# Gulonic acid

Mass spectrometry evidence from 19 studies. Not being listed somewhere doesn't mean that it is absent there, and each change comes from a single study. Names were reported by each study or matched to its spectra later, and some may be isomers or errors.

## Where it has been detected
- blood plasma (Homo sapiens) — 3 studies
- blood serum (Mus musculus) — 2 studies
- cultured cells (Alexandrium sp.) — 1 study
- cultured cells (Amphidinium sp.) — 1 study
- head (Drosophila melanogaster) — 1 study
- whole body (Drosophila melanogaster) — 1 study
- cultured cells (Dunaliella sp.) — 1 study
- cultured cells (Emiliania huxleyi) — 1 study
- bronchial epithelial lining fluid (Homo sapiens) — 1 study
- sputum (Homo sapiens) — 1 study
- Ramos cells (Homo sapiens) — 1 study
- feces (Homo sapiens) — 1 study
- urine (Homo sapiens) — 1 study
- leaf (Hordeum vulgare) — 1 study
- shoot (Lotus burttii) — 1 study
- shoot (Lotus corniculatus) — 1 study
- shoot (Lotus creticus) — 1 study
- shoot (Lotus filicaulis) — 1 study
- shoot (Lotus japonicus) — 1 study
- shoot (Lotus tenuis) — 1 study
- shoot (Lotus uliginosus) — 1 study
- seed (Medicago truncatula) — 1 study
- blood plasma (Mus musculus) — 1 study
- lens (Mus musculus) — 1 study
- lens fiber cells (Mus musculus) — 1 study
- epididymal white adipose tissue (Mus musculus) — 1 study
- liver (Mus musculus) — 1 study
- skeletal muscle (Mus musculus) — 1 study
- visceral white adipose tissue (Mus musculus) — 1 study
- embryonic stem cells (Mus musculus) — 1 study
- cultured cells (Phaeodactylum tricornutum) — 1 study
- cultured cells (Prymnesium sp.) — 1 study
- blood serum (Rattus norvegicus) — 1 study
- cultured cells (Thalassiosira sp.) — 1 study

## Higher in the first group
- human EDTA blood plasma from adults in HLA-identical sibling stem cell transplant pairs; transplant recipients without GVHD (day 90) vs healthy sibling donors: 1.6x (n=30)
- human EDTA blood plasma from adults in HLA-identical sibling stem cell transplant pairs; transplant recipients at acute GVHD onset vs healthy sibling donors: 2.2x (n=26)
- blood serum of adult male C57BL/6J mice; high-fat diet vs standard diet, wild type: 1.6x (n=4)
- epididymal white adipose tissue of adult male C57BL/6J mice; high-fat diet vs standard diet, wild type: 1.8x (n=5)
- shoots of Lotus corniculatus var. San Gabriel plants; NaCl up to 150 mM vs no added salt: 3.7x (n=6)
- shoots of Lotus japonicus Gifu B129 plants; NaCl up to 150 mM vs no added salt: 2.5x (n=6)
- shoots of Lotus corniculatus var. San Gabriel plants; gradual NaCl up to 150 mM vs no added salt: 2.3x (n=6)
- shoots of Lotus filicaulis plants; gradual NaCl up to 150 mM vs no added salt: 1.8x (n=6)
- shoots of Lotus japonicus Gifu B129 plants; gradual NaCl up to 150 mM vs no added salt: 4.7x (n=6)
- bodies (thorax and abdomen) of adult male Drosophila melanogaster (w1118CS); high sugar diet (7 days) vs control diet, both fasted: 1.8x (n=5)

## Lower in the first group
- flash-frozen stool of human infants admitted to neonatal intensive care; second vs first sampling time point (about 3 weeks later): 3.6x (n=16)
- shoots of Lotus burttii B303 plants; NaCl up to 150 mM vs no added salt: 2.2x (n=6)
- shoots of Lotus creticus plants; NaCl up to 150 mM vs no added salt: 1.6x (n=6)
- shoots of Lotus tenuis var. La Esmeralda plants; NaCl up to 150 mM vs no added salt: 1.6x (n=6)
- shoots of Lotus burttii B303 plants; gradual NaCl up to 150 mM vs no added salt: 1.6x (n=6)
- bodies (thorax and abdomen) of adult male Drosophila melanogaster (w1118CS); refed with glucose (1 h) vs fasted, after 7 days of high sugar diet: 2.4x (n=5)